## Intracellular metabolites of Ruegeria pomeroyi DSS-3 grown on propionate for 32 hours

Ruegeria pomeroyi DSS-3 is a marine heterotrophic bacterium of the Roseobacter group that can use the algal osmolyte dimethylsulfoniopropionate (DMSP) as a carbon and sulfur source. Here it was grown in a defined medium of filtered seawater with ammonium, phosphate, trace metals and vitamins, and 1 mM propionate as the added carbon source. Cells were collected on filters after 32 hours and extracted with cold acidified acetonitrile, methanol and water for targeted LC-MS of known metabolites.

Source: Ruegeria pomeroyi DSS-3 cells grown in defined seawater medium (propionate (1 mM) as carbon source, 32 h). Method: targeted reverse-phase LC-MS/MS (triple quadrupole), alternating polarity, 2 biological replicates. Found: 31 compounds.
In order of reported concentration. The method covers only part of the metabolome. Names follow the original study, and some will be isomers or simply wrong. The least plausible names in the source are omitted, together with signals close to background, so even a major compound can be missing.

| Rank | Compound | Seen in |
| --- | --- | --- |
| 1 | Glutamic acid | 2/2 |
| 2 | Betaine | 2/2 |
| 3 | Adenosine | 2/2 |
| 4 | Citric acid | 2/2 |
| 5 | Glutamine | 2/2 |
| 6 | Inosine | 2/2 |
| 7 | NAD+ | 2/2 |
| 8 | Malic acid | 2/2 |
| 9 | Phenylalanine | 2/2 |
| 10 | Choline | 2/2 |
| 11 | Arginine | 2/2 |
| 12 | 3-Phosphoglyceric acid | 2/2 |
| 13 | N-Acetylglutamic acid | 2/2 |
| 14 | AMP | 2/2 |
| 15 | NADP+ | 2/2 |
| 16 | Proline | 2/2 |
| 17 | Leucine or Isoleucine | 2/2 |
| 18 | Tryptophan | 2/2 |
| 19 | Succinic acid | 1/2 |
| 20 | GABA | 2/2 |
| 21 | Riboflavin | 2/2 |
| 22 | Pantothenic acid | 2/2 |
| 23 | Thymidine | 2/2 |
| 24 | Glutathione | 1/2 |
| 25 | Glycerol 3-phosphate | 2/2 |
| 26 | IMP | 2/2 |
| 27 | Methionine | 2/2 |
| 28 | Taurine | 1/2 |
| 29 | 6-Phosphogluconic acid | 1/2 |
| 30 | Xanthine | 1/2 |
| 31 | Cysteine | 1/2 |

Glutamic acid leads by a wide margin, followed by glycine betaine. Both are compatible solutes that marine bacteria accumulate to balance seawater salinity, and glutamate is also the main nitrogen donor in amino acid synthesis. Because cells were harvested from a seawater-based medium, part of the signal of some compounds may come from medium retained on the filters.